Title: m-Coumaric acid sulfate

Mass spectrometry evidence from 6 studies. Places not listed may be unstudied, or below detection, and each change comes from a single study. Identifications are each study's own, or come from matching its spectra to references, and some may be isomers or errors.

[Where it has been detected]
- urine (Homo sapiens)  3 studies
- blood plasma (Mus musculus)  1 study
- blood serum (Mus musculus)  1 study
- blood serum (Rattus norvegicus)  1 study

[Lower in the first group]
- urine (spot and 24-h) of adults in an inpatient feeding trial; ultra-processed diet vs unprocessed diet (2 weeks each, crossover): 2.7-fold (n=20)